# LPC 17:0

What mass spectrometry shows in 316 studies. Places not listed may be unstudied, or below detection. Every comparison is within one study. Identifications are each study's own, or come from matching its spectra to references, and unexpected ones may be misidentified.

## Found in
- blood serum (Homo sapiens) — 39 studies
- blood serum (Mus musculus) — 34 studies
- blood plasma (Homo sapiens) — 33 studies
- liver (Mus musculus) — 26 studies
- feces (Mus musculus) — 19 studies
- blood serum (Rattus norvegicus) — 14 studies
- blood plasma (Mus musculus) — 11 studies
- feces (Homo sapiens) — 7 studies
- colon contents (Mus musculus) — 7 studies
- blood plasma (Bos taurus) — 5 studies
- cecal contents (Mus musculus) — 5 studies
- heart (Mus musculus) — 5 studies
- blood serum (Bos taurus) — 4 studies
- colon (Mus musculus) — 4 studies
- blood plasma (Rattus norvegicus) — 4 studies
- blood serum (Gallus gallus) — 3 studies
- blood serum (Ovis aries) — 3 studies
- feces (Rattus norvegicus) — 3 studies
- blood plasma (Sus scrofa) — 3 studies
- blood serum (Capra hircus) — 2 studies
- cecal contents (Gallus gallus) — 2 studies
- liver (Homo sapiens) — 2 studies
- blood plasma (Macaca mulatta with Plasmodium knowlesi) — 2 studies
- kidney (Mus musculus) — 2 studies
- colon contents (Sus scrofa) — 2 studies
- intestinal contents (Acrossocheilus fasciatus) — 1 study
- liver (Aquarana catesbeiana) — 1 study
- wing (Bombyx mori) — 1 study
- liver (Bos grunniens) — 1 study
- milk (Bos grunniens) — 1 study
- feces (Bos taurus) — 1 study
- rectal contents (Bos taurus) — 1 study
- rumen fluid (Bos taurus) — 1 study
- jejunal contents (Bos taurus) — 1 study
- colostrum (Bos taurus) — 1 study
- milk (Bos taurus) — 1 study
- milk (Bubalus bubalis) — 1 study
- young adult (Caenorhabditis elegans) — 1 study
- milk (Camelus bactrianus) — 1 study
- ovary (Canis lupus familiaris) — 1 study
- blood serum (Canis lupus familiaris) — 1 study
- blood plasma (Canis lupus familiaris) — 1 study
- liver (Canis lupus familiaris) — 1 study
- lung (Canis lupus familiaris) — 1 study
- lung (Canis lupus familiaris with Toxocara canis) — 1 study
- rectal contents (Capra hircus) — 1 study
- milk (Capra hircus) — 1 study
- ovary (Capra hircus) — 1 study
- uterus (Capra hircus) — 1 study
- antler tip mesenchyme (Cervus nippon) — 1 study
- kidney marrow (Danio rerio) — 1 study
- liver (Eleutheronema tetradactylum) — 1 study
- milk (Equus caballus) — 1 study
- blood serum (Felis catus) — 1 study
- blood plasma (Gallus gallus) — 1 study
- blood plasma (Gallus gallus with Mycoplasma synoviae) — 1 study
- cecum (Gallus gallus) — 1 study
- blood (Homo sapiens) — 1 study
- Huh7 cells (Homo sapiens) — 1 study
- semen (Homo sapiens) — 1 study
- HL-60 cells (Homo sapiens) — 1 study
- myometrium (Homo sapiens) — 1 study
- colorectal tumor (Homo sapiens) — 1 study
- carotid atherosclerotic plaque (Homo sapiens) — 1 study
- bronchoalveolar lavage fluid (Homo sapiens with Mycoplasma pneumoniae) — 1 study
- aortic valve (Homo sapiens) — 1 study
- skeletal muscle (Homo sapiens) — 1 study
- heart left ventricle (Homo sapiens) — 1 study
- diabetic foot ulcer (Homo sapiens with Staphylococcus aureus) — 1 study
- saliva (Homo sapiens) — 1 study
- HEC-1-B cells (Homo sapiens) — 1 study
- left atrial appendage (Homo sapiens) — 1 study
- cerebrospinal fluid (Homo sapiens) — 1 study
- synovial fluid (Homo sapiens) — 1 study
- tear fluid (Homo sapiens) — 1 study
- 786-O xenograft tumor (Homo sapiens with Mus musculus) — 1 study
- kidney (Homo sapiens) — 1 study
- biliary organoids (Homo sapiens) — 1 study
- breast milk (Homo sapiens) — 1 study
- blood plasma (Homo sapiens with Trypanosoma brucei) — 1 study
- blood plasma (Homo sapiens with Plasmodium falciparum) — 1 study
- pancreatic islets (Homo sapiens) — 1 study
- esophageal squamous cell carcinoma cells (Homo sapiens) — 1 study
- colorectum (Homo sapiens) — 1 study
- follicular fluid (Homo sapiens) — 1 study
- blood plasma (Macaca fascicularis with Plasmodium knowlesi) — 1 study
- bone marrow plasma (Macaca fascicularis with Plasmodium knowlesi) — 1 study
- blood plasma (Macaca mulatta with Plasmodium coatneyi) — 1 study
- bone marrow plasma (Macaca mulatta with Plasmodium knowlesi) — 1 study
- intestinal contents (Mus musculus) — 1 study
- cecal contents (Mus musculus with Clostridioides difficile) — 1 study
- lung (Mus musculus) — 1 study
- hippocampus (Mus musculus) — 1 study
- duodenal contents (Mus musculus) — 1 study
- jejunal contents (Mus musculus) — 1 study
- ileal contents (Mus musculus) — 1 study
- testis (Mus musculus) — 1 study
- tumor-associated macrophages (Mus musculus) — 1 study
- femur (Mus musculus) — 1 study
- gastrocnemius muscle (Mus musculus) — 1 study
- skin wound (Mus musculus) — 1 study
- feces (Mus musculus with Limosilactobacillus fermentum) — 1 study
- spleen B cells (Mus musculus) — 1 study
- skeletal muscle (Mus musculus) — 1 study
- skin (Mus musculus) — 1 study
- brain (Mus musculus) — 1 study
- C2C12 cells (Mus musculus) — 1 study
- colorectal tumor (Mus musculus) — 1 study
- colon contents (Mus musculus with Toxoplasma gondii) — 1 study
- gut contents (Mus musculus) — 1 study
- brown adipose tissue (Mus musculus) — 1 study
- blood serum (Mus musculus with Babesia microti) — 1 study
- articular cartilage (Mus musculus) — 1 study
- ovary (Mytilus edulis) — 1 study
- testis (Mytilus edulis) — 1 study
- longissimus dorsi muscle (Oryctolagus cuniculus) — 1 study
- abdominal aorta (Oryctolagus cuniculus) — 1 study
- blood plasma (Ovis aries) — 1 study
- longissimus dorsi muscle (Ovis aries) — 1 study
- colonic contents (Ovis aries) — 1 study
- skeletal muscle satellite cells (Ovis aries) — 1 study
- milk (Ovis aries) — 1 study
- esophagus (Rattus norvegicus) — 1 study
- liver (Rattus norvegicus) — 1 study
- colon (Rattus norvegicus) — 1 study
- myocardium (Rattus norvegicus) — 1 study
- intestinal contents (Rattus norvegicus) — 1 study
- hippocampus (Rattus norvegicus) — 1 study
- liver (Silurus meridionalis) — 1 study
- cecal content (Sus scrofa) — 1 study
- jejunum (Sus scrofa) — 1 study
- placenta (Sus scrofa) — 1 study
- milk (Sus scrofa) — 1 study
- blood serum (Sus scrofa) — 1 study
- feces (Trachemys scripta elegans) — 1 study

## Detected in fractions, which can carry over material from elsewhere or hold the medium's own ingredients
- bone marrow, blood plasma (Macaca mulatta with Plasmodium knowlesi) — 1 study

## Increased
- balloon-injury atherosclerosis vs sham operation [abdominal aorta of New Zealand white rabbits]: 5.2× (n=6)
- 6-month convalescence vs acute COVID-19 [EDTA blood plasma of adults]: 1.7× (n=117)
- heifers vs growing heifers, both under normal conditions [blood serum of Holstein dairy cattle]: 1.9× (n=6)
- nitroglycerin-induced migraine vs untreated [intestinal contents of male Sprague-Dawley rats]: 2.9× (n=6)
- modified 30% cellulose fiber diet vs regular diet [liver of young male C57BL/6J mice]: 1.6× (n=5)
- 30% inulin fiber diet vs regular diet [liver of young male C57BL/6J mice]: 1.9× (n=5)
- high-fat diet vs control diet [liver of male ICR mice]: 1.7× (n=6)
- insulin adipogenic induction vs uninduced [cultured skeletal muscle satellite cells isolated from longissimus dorsi of 1-day-old Hu sheep]: 1.6× (n=6)

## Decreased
- high-fat high-fructose diet vs basal diet (10 weeks) [blood plasma of male Sprague-Dawley rats]: 2× (n=6)
- FH-deficient RCC vs no-tumor controls [human blood plasma]: 3.1× (n=10)
- dietary ε-polylysine 600 mg/kg vs no ε-polylysine [blood plasma of male C57BL/6J mice]: 1.6× (n=10)
- dietary ε-polylysine 1200 mg/kg vs no ε-polylysine [blood plasma of male C57BL/6J mice]: 1.6× (n=10)
- necropsy vs time point 1 of Plasmodium knowlesi infection [blood plasma of rhesus macaques (Macaca mulatta) infected with Plasmodium knowlesi sporozoites]: 6.9× (n=4)
- traumatic intracerebral hemorrhage vs controls [human blood serum]: 3.2× (n=10)
- high-fat diet vs normal diet, both with LPS [blood serum of LPS-treated mice]: 1.7× (n=6)
- carbapenem-susceptible K. pneumoniae sepsis vs culture-negative sepsis [serum of adult sepsis patients]: 2.2× (n=15)
- carbapenem-resistant K. pneumoniae sepsis vs culture-negative sepsis [serum of adult sepsis patients]: 1.9× (n=15)
- forced-swimming fatigue vs normal control [serum of Sprague-Dawley rats]: 2.9× (n=3)
- high-fat diet vs normal chow diet [serum of Sprague-Dawley rats]: 2.1× (n=6)
- fatal vs asymptomatic COVID-19 [serum of adult COVID-19 patients without major comorbidities]: 2× (n=16)
- brown adipocyte-like differentiation (96 h) vs undifferentiated, wild type [mouse C2C12 cells]: 1.6× (n=3)
- DSS-induced colitis vs healthy control [cecal contents of C57 mice]: 7.3× (n=8)
- two-hit HFpEF (high-fat diet + L-NAME) vs control [heart tissue of mice]: 2.8× (n=3)
- flunarizine hydrochloride vs untreated, both with nitroglycerin-induced migraine [intestinal contents of male Sprague-Dawley rats]: 2.7× (n=6)
- ccRCC tumour vs adjacent normal kidney [surgically resected human kidney tissue from clear cell renal cell carcinoma patients]: 5.1× (n=11)
- high-fat diet vs control diet (17 weeks), Klb floxed mice [liver of mice]: 3.3× (n=6)